**Lemna paucicostata whole plants treated with coronatine from inoculation versus untreated, day 32**

Coronatine, produced by Pseudomonas syringae, acts as a mimic of the jasmonate hormone jasmonoyl-isoleucine and triggers jasmonate-dependent defence and secondary metabolism. Duckweed (Lemna paucicostata) plants grown in liquid half-strength MS medium with sucrose and benzylaminopurine were given 1 µM coronatine at inoculation and harvested on day 32, together with untreated cultures. Freeze-dried whole plants were extracted and analysed by gas chromatography-mass spectrometry.

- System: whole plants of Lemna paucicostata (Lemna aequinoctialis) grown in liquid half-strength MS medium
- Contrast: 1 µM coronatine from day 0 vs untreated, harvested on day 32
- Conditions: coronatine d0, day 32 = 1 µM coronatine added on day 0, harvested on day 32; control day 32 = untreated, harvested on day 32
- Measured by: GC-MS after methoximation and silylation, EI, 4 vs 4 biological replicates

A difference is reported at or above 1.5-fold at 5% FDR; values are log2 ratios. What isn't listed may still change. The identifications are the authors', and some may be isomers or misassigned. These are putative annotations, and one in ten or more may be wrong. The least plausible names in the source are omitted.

Of 44 compounds tested, 10 were higher and 5 lower in “coronatine d0, day 32” than in “control day 32”.

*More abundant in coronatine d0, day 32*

| name | log2 ratio | replicates agreeing | q |
| --- | --- | --- | --- |
| myo-Inositol | +1.6 | 4/4 | 3e-06 |
| Threonic acid 1,4-lactone | +1.4 | 4/4 | 8e-05 |
| Caffeic acid | +1.2 | 4/4 | 0.0008 |
| Lysine | +1.1 | 4/4 | 0.0008 |
| Isoleucine | +1.0 | 4/4 | 0.0008 |
| Glyceric acid | +0.7 | 4/4 | 0.002 |
| Aspartic acid | +0.7 | 4/4 | 0.01 |
| 3-Hydroxycinnamic acid | +0.7 | 4/4 | 0.03 |
| Threonine | +0.6 | 4/4 | 0.009 |
| Maltose | +0.6 | 4/4 | 0.01 |

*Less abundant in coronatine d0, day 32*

| name | log2 ratio | replicates agreeing | q |
| --- | --- | --- | --- |
| MG 16:0 | -1.4 | 4/4 | 3e-06 |
| Pyroglutamic acid | -1.0 | 4/4 | 8e-05 |
| Ascorbic acid | -0.7 | 4/4 | 0.002 |
| Glycine | -0.7 | 4/4 | 0.01 |
| Serine | -0.7 | 4/4 | 0.004 |

Two hydroxycinnamic acids, caffeic acid and 3-hydroxycinnamic acid, are higher after treatment, together with myo-inositol and amino acids such as lysine, isoleucine, aspartic acid and threonine. Ascorbic acid is lower while threonic acid 1,4-lactone, an ascorbate breakdown product, is higher. Glycine and serine both decrease.